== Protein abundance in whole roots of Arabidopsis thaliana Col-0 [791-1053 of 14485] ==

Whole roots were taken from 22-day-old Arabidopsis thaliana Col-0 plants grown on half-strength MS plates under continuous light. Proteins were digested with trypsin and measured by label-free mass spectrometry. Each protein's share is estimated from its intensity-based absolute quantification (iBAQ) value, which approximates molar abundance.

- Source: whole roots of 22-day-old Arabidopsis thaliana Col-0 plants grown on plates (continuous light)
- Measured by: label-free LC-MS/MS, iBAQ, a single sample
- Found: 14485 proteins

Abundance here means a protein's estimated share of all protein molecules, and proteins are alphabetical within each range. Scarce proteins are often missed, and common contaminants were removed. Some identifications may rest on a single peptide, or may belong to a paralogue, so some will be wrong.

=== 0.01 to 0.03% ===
ABCG36 (ABC transporter G family member 36); ACA8 (Calcium-transporting ATPase 8, plasma membrane-type); accD (Acetyl-coenzyme A carboxylase carboxyl transferase subunit beta, chloroplastic); ACO2 (1-aminocyclopropane-1-carboxylate oxidase 2); ACX1 (Peroxisomal acyl-coenzyme A oxidase 1); ACX4 (Acyl-coenzyme A oxidase 4, peroxisomal); ADF2 (Actin-depolymerizing factor 2); ADNT1 (Mitochondrial adenine nucleotide transporter ADNT1); AGP30 (Non-classical arabinogalactan protein 30); AHA2 (ATPase 2, plasma membrane-type); AIG2B (Protein AIG2 B); AIM1 (Peroxisomal fatty acid beta-oxidation multifunctional protein AIM1); AIR12 (Auxin-induced in root cultures protein 12); ALDH10A9 (Aminoaldehyde dehydrogenase ALDH10A9, peroxisomal); ALDH5F1 (Succinate-semialdehyde dehydrogenase, mitochondrial); ALEU (Thiol protease aleurain); AOC4 (Allene oxide cyclase 4, chloroplastic); APS1 (ATP sulfurylase 1, chloroplastic); APT1 (Adenine phosphoribosyltransferase 1, chloroplastic); APT3 (Adenine phosphoribosyltransferase 3); ARD3 (Acireductone dioxygenase 3); At1g02816 (Uncharacterized protein); At1g06550 (3-hydroxyisobutyryl-CoA hydrolase-like protein 5); At1g08110 (Lactoylglutathione lyase); At1g18070 (T10F20.8 protein); At1g18270 (Ketose-bisphosphate aldolase class-II family protein); At1g19130 (RmlC-like jelly roll fold protein); At1g20050 (Probable 3-beta-hydroxysteroid-Delta(8),Delta(7)-isomerase); At1g21440 (At1g21440).
At1g22440 (Alcohol dehydrogenase-like 2); At1g27030 (2-oxoadipate dioxygenase/decarboxylase); At1g29880 (Glycine--tRNA ligase, mitochondrial 1); At1g30700 (Berberine bridge enzyme-like 8); At1g33590 (Leucine-rich repeat (LRR) family protein); At1g51840 (Malectin-like domain-containing protein); At1g52360 (Coatomer subunit beta'-2); At1g56190 (Phosphoglycerate kinase 2, chloroplastic); At1g60420 (Probable nucleoredoxin 1); At1g62020 (Coatomer subunit alpha-1); At1g65270 (ER membrane protein complex subunit 10); At1g65820 (Glutathione S-transferase 3, mitochondrial); At1g75280 (Isoflavone reductase homolog P3); At2g05830 (Methylthioribose-1-phosphate isomerase); At2g20490 (H/ACA ribonucleoprotein complex subunit 3-like protein); At2g32240 (At2g32240/F22D22.1); At2g33210 (Chaperonin CPN60-like 1, mitochondrial); At2g35810 (Ureidoglycolate hydrolase); At2g36290 (Alpha/beta-Hydrolases superfamily protein); At2g46540 (At2g46540/F11C10.23); At3g03100 (Probable NADH dehydrogenase [ubiquinone] 1 alpha subcomplex subunit 12); At3g04780 (PITH domain-containing protein At3g04780); At3g07680 (Transmembrane emp24 domain-containing protein p24beta2); At3g11400 (Eukaryotic translation initiation factor 3 subunit like protein); At3g11710 (Lysine--tRNA ligase, cytoplasmic); At3g13860 (Chaperonin CPN60-like 2, mitochondrial); At3g44330 (Nicalin); At3g54400 (Peptidase A1 domain-containing protein); AT3G61820.
At3g62360 (Uncharacterized protein At3g62360); At4g01870 (TolB protein-like protein); AT4G12520; At4g13780 (Methionine--tRNA ligase, cytoplasmic); At4g20830 (Berberine bridge enzyme-like 19); At4g26910 (Dihydrolipoyllysine-residue succinyltransferase component of 2-oxoglutarate dehydrogenase complex 2, mitochondrial); At4g29480 ((thale cress) hypothetical protein); At4g30220 (Probable small nuclear ribonucleoprotein F); At4g31340 (Uncharacterized protein At4g31340); At4g33360 (Uncharacterized protein At4g33360); At4g33720 (Pathogenesis-related protein 1); At5g09550 (Guanosine nucleotide diphosphate dissociation inhibitor At5g09550); At5g11770 (NADH dehydrogenase [ubiquinone] iron-sulfur protein 7, mitochondrial); At5g13980 (Probable alpha-mannosidase At5g13980); At5g14590 (Isocitrate dehydrogenase [NADP], chloroplastic/mitochondrial); At5g26710 (Glutamate--tRNA ligase, cytoplasmic); At5g27470 (Serine--tRNA ligase, cytoplasmic); At5g43830 (DUF3700 domain-containing protein); At5g44720 ((thale cress) hypothetical protein); At5g48480 (Uncharacterized protein At5g48480); At5g66420 (AT5g66420/K1F13_7); atpA (ATP synthase subunit alpha, chloroplastic); BGLU19 (Beta-glucosidase 19); BOU (Mitochondrial carnitine/acylcarnitine carrier-like protein); BXL7 (Probable beta-D-xylosidase 7); CAC3 (Acetyl-coenzyme A carboxylase carboxyl transferase subunit alpha, chloroplastic); CARB (Carbamoyl phosphate synthase arginine-specific large chain, chloroplastic); CEQORH (Chloroplast envelope quinone oxidoreductase homolog); CGR2 (Probable pectin methylesterase CGR2).
CGS1 (Cystathionine gamma-synthase 1, chloroplastic); CHI-B (Basic endochitinase B); CINV1 (Alkaline/neutral invertase CINV1); CML13 (Probable calcium-binding protein CML13); COR47 (Dehydrin COR47); COX5B-1 (Cytochrome c oxidase subunit 5b-1, mitochondrial); CSD2 (Superoxide dismutase [Cu-Zn] 2, chloroplastic); CXE5 (Probable carboxylesterase 5); CYCLASE3 (Cyclase-like protein 3); CYOP (Probable cytosolic oligopeptidase A); CYP18-2 (Peptidyl-prolyl cis-trans isomerase CYP18-2); CYP81F4 (Cytochrome P450 81F4); CYP98A3 (Cytochrome P450 98A3); CYS4 (Cysteine proteinase inhibitor 4); CYS6 (Cysteine proteinase inhibitor 6); CYT1 (Mannose-1-phosphate guanylyltransferase 1); DAPF (Diaminopimelate epimerase, chloroplastic); DIR10 (Dirigent protein 10); DIR14 (Dirigent protein 14); DIR16 (Dirigent protein 16); DRP1A (Phragmoplastin DRP1A); ECHIA (Probable enoyl-CoA hydratase 1, peroxisomal); EIF4A3 (Eukaryotic initiation factor 4A-III homolog); ELF5A-3 (Eukaryotic translation initiation factor 5A-3); EMB1027 (Arginine--tRNA ligase, chloroplastic/mitochondrial); ENODL2 (Early nodulin-like protein 2); ENODL9 (Early nodulin-like protein 9); ERF1-2 (Eukaryotic peptide chain release factor subunit 1-2); FACT (Fatty alcohol:caffeoyl-CoA acyltransferase).
FAD-OXR (Berberine bridge enzyme-like 22); FBA2 (Fructose-bisphosphate aldolase 2, chloroplastic); FBA6 (Fructose-bisphosphate aldolase 6, cytosolic); FD3 (Ferredoxin-3, chloroplastic); FLS1 (Flavonol synthase/flavanone 3-hydroxylase); FLS5 (Probable flavonol synthase 5); FRO1 (NADH dehydrogenase [ubiquinone] iron-sulfur protein 4, mitochondrial); FUM2 (Fumarate hydratase 2); G6PD2 (Glucose-6-phosphate 1-dehydrogenase 2, chloroplastic); GAMMACA1 (Gamma carbonic anhydrase 1, mitochondrial); GLT1 (Glutamate synthase 1 [NADH], chloroplastic); GLU2 (Ferredoxin-dependent glutamate synthase 2, chloroplastic); GLX2-2 (Hydroxyacylglutathione hydrolase cytoplasmic); GPT1 (Glucose-6-phosphate/phosphate translocator 1, chloroplastic); GRF1 (14-3-3-like protein GF14 chi); GRF2 (14-3-3-like protein GF14 omega); GRF6 (14-3-3-like protein G-BOX factor 14 lambda); GRF7 (14-3-3-like protein GF14 nu); GSH2 (Glutathione synthetase, chloroplastic); HDT1 (Histone deacetylase HDT1); HDT3 (Histone deacetylase HDT3); HIPP25 (Heavy metal-associated isoprenylated plant protein 25); HOP2 (Hsp70-Hsp90 organizing protein 2); HSP90-5 (Heat shock protein 90-5, chloroplastic); IBI1 (Aspartate--tRNA ligase 2, cytoplasmic); ISS1 (Aromatic aminotransferase ISS1); LHCB1.1; LKHA4 (Leucine aminopeptidase); LTPG22 (Non-specific lipid transfer protein GPI-anchored 22).
MFP2 (Peroxisomal fatty acid beta-oxidation multifunctional protein MFP2); MPC4 (Mitochondrial pyruvate carrier 4); MRSA2 (Peptide methionine sulfoxide reductase A2); NAD-ME2 (NAD-dependent malic enzyme 2, mitochondrial); NAD7 (NADH dehydrogenase [ubiquinone] iron-sulfur protein 2); NADP-ME1 (NADP-dependent malic enzyme 1); NCL (Sodium/calcium exchanger NCL); NIFS1 (Cysteine desulfurase, mitochondrial); NIT2 (Nitrilase 2); NIT3 (Nitrilase 3); NMT1 (Phosphoethanolamine N-methyltransferase 1); OSCA3.1 (Hyperosmolality-gated Ca2+ permeable channel 3.1); OST1B (Dolichyl-diphosphooligosaccharide--protein glycosyltransferase subunit 1B); OTC (Ornithine transcarbamylase, chloroplastic); P4H5 (Prolyl 4-hydroxylase 5); PAA1 (Proteasome subunit alpha type-6-A); PAB4 (Polyadenylate-binding protein 4); PAD1 (Proteasome subunit alpha type-7-A); PAE7 (Pectin acetylesterase 7); PAL2 (Phenylalanine ammonia-lyase 2); PBP2 (PYK10-binding protein 2); PCK1 (Phosphoenolpyruvate carboxykinase (ATP) 1); PDC2 (Pyruvate decarboxylase 2); PDF2.3 (Defensin-like protein 1); PER15 (Peroxidase 15); PER56 (Peroxidase 56); PFK3 (ATP-dependent 6-phosphofructokinase 3); PFK5 (ATP-dependent 6-phosphofructokinase 5, chloroplastic); PGD1 (6-phosphogluconate dehydrogenase, decarboxylating 1, chloroplastic).
PGIC (Glucose-6-phosphate isomerase, cytosolic); PIP1-1 (Aquaporin PIP1-1); PME17 (Probable pectinesterase/pectinesterase inhibitor 17); PNSL5 (Photosynthetic NDH subunit of lumenal location 5, chloroplastic); PP2A4 (Serine/threonine-protein phosphatase PP2A-4 catalytic subunit); PPA2 (Soluble inorganic pyrophosphatase 2); PPA6 (Soluble inorganic pyrophosphatase 6, chloroplastic); PPC2 (Phosphoenolpyruvate carboxylase 2); PPC3 (Phosphoenolpyruvate carboxylase 3); PPI1 (Proton pump-interactor 1); PRR2 (Pinoresinol reductase 2); PRXIIC (Peroxiredoxin-2C); psbA (Photosystem II protein D1); PSBP1 (Oxygen-evolving enhancer protein 2-1, chloroplastic); PSL5 (Probable glucan 1,3-alpha-glucosidase); PURA (Adenylosuccinate synthetase, chloroplastic); PYD3 (Beta-ureidopropionase); QCR7-1 (Cytochrome b-c1 complex subunit 7-1, mitochondrial); RABA1C (Ras-related protein RABA1c); RABB1C (Ras-related protein RABB1c); RABD2B (Ras-related protein RABD2b); RAD23C (Ubiquitin receptor RAD23c); RAD23D (Ubiquitin receptor RAD23d); RBCS-1A (Ribulose bisphosphate carboxylase small subunit 1A, chloroplastic); RBG5 (Glycine-rich RNA-binding protein 5, mitochondrial); RBG8 (Glycine-rich RNA-binding protein 8); RBP45A (Polyadenylate-binding protein RBP45A); RCA (Ribulose bisphosphate carboxylase/oxygenase activase, chloroplastic); RD19C (Probable cysteine protease RD19C).
RER4 (Protein RETICULATA-RELATED 4, chloroplastic); RGP5 (Probable UDP-arabinopyranose mutase 5); RH11 (DEAD-box ATP-dependent RNA helicase 11); RH38 (DEAD-box ATP-dependent RNA helicase 38); RIBF2 (FAD synthetase 2, chloroplastic); RPL13D (Large ribosomal subunit protein eL13x); RPL14A (Large ribosomal subunit protein eL14z); RPL31B (Large ribosomal subunit protein eL31y); RPL36AA (Large ribosomal subunit protein eL42z/eL42y); RPL5B (Large ribosomal subunit protein uL18y); RPL7C (Large ribosomal subunit protein uL30x); RPL9D (Large ribosomal subunit protein uL6x); RPN3A (26S proteasome non-ATPase regulatory subunit 3 homolog A); RPN6 (26S proteasome non-ATPase regulatory subunit 11 homolog); RPN8A (26S proteasome non-ATPase regulatory subunit 7 homolog A); RPT2A (26S proteasome regulatory subunit 4 homolog A); RPT4A (26S proteasome regulatory subunit 10B homolog A); RTNLB3 (Reticulon-like protein B3); SBT1.7 (Subtilisin-like protease SBT1.7); SDF2 (Stromal cell-derived factor 2-like protein); SDR3a (Short-chain dehydrogenase reductase 3a); SDR4 (Short-chain dehydrogenase reductase 4); SEC61G2; SEOB (Protein SIEVE ELEMENT OCCLUSION B); SESA5 (2S seed storage protein 5); SGT1B (Protein SGT1 homolog B); SMD3B (Small nuclear ribonucleoprotein SmD3b); SMT1 (Cycloartenol-C-24-methyltransferase); SMT2 (24-methylenesterol C-methyltransferase 2).
SOT16 (Cytosolic sulfotransferase 16); SOT18 (Cytosolic sulfotransferase 18); SOX (Sulfite oxidase); SUS1 (Sucrose synthase 1); THRRS (Threonine--tRNA ligase, mitochondrial 1); TIC32 (Short-chain dehydrogenase TIC 32, chloroplastic); TIF3A1 (Eukaryotic translation initiation factor 3 subunit A); TIF3B1 (Eukaryotic translation initiation factor 3 subunit B); TIF3C1 (Eukaryotic translation initiation factor 3 subunit C); TIF3H1 (Eukaryotic translation initiation factor 3 subunit H); TIF4A-2 (Eukaryotic initiation factor 4A-2); TIP4-1 (Aquaporin TIP4-1); TMN12 (Transmembrane 9 superfamily member 12); TMN3 (Transmembrane 9 superfamily member 3); TOC75-3 (Protein TOC75-3, chloroplastic); TPR1; TRX2 (Thioredoxin H2); TRXM2 (Thioredoxin M2, chloroplastic); TSB2 (Tryptophan synthase beta chain 2, chloroplastic); TSN2 (Ribonuclease TUDOR 2); UBC2 (Ubiquitin-conjugating enzyme E2 2); UBC36 (Ubiquitin-conjugating enzyme E2 36); UBP1C (Oligouridylate-binding protein 1C); UCRQ-2 (Cytochrome b-c1 complex subunit 8-2, mitochondrial); UGT74B1 (UDP-glycosyltransferase 74B1); UMK3 (UMP-CMP kinase 3); UP3 (Stress-response A/B barrel domain-containing protein UP3); VAMP711 (Vesicle-associated membrane protein 711); VEP1 (3-oxo-Delta(4,5)-steroid 5-beta-reductase).
VHA-d2 (V-type proton ATPase subunit d2); VHA-G1 (V-type proton ATPase subunit G1).